# Polar metabolites in cerebrospinal fluid of gambiense sleeping sickness patients (HILIC LC-MS, positive ion mode)

Cerebrospinal fluid came from patients infected with Trypanosoma brucei gambiense, the cause of West African sleeping sickness. Stage 1 patients and advanced stage 2 patients are combined; in stage 2 the parasites have crossed into the central nervous system. Stored samples were extracted and profiled by untargeted hydrophilic-interaction LC-MS in positive ion mode.

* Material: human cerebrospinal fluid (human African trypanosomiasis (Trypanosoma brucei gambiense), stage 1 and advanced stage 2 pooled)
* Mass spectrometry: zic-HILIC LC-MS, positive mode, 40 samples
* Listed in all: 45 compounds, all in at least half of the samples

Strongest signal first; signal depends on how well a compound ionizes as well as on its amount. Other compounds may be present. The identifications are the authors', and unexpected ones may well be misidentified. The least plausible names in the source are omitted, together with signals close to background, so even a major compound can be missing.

name	seen_in
Glutamine	40/40
Creatine	40/40
Leucine	40/40
Betaine	40/40
Carnitine	40/40
Phenylalanine	40/40
Choline	40/40
Arginine	40/40
CAR 2:0	40/40
Tyrosine	40/40
Hypoxanthine	40/40
Uric acid	40/40
Histidine	40/40
Lysine	40/40
Methionine	40/40
Threonine	40/40
Proline	40/40
Serine	40/40
Deoxycarnitine	40/40
Xanthine	40/40
Alanine	40/40
Asparagine	40/40
Ornithine	40/40
N6,N6,N6-Trimethyllysine	40/40
Taurine	40/40
ADMA	40/40
Tryptophan	40/40
Phenylacetic acid	40/40
Pseudouridine	40/40
Pipecolic acid	40/40
3-Methyl-2-oxovaleric acid	40/40
CAR 3:0	38/40
CAR 4:0	40/40
N1-Methyl-2-pyridone-5-carboxamide	40/40
Uridine	40/40
Citrulline	40/40
3-Methylhistidine	40/40
N-Acetylputrescine	40/40
Inosine	40/40
PC 34:1	40/40
N-Acetylglutamine	40/40
Kynurenine	40/40
1-Methyladenosine	40/40
5-Hydroxytryptophan	25/40
Neopterin	20/40

The profile is dominated by glutamine, creatine, amino acids, betaine, choline and carnitines. Low-abundance features include neopterin, a marker of interferon-driven macrophage activation, and 5-hydroxytryptophan, the precursor of serotonin. In this study both separated stage 1 from advanced stage 2 patients, but this group mixes stages.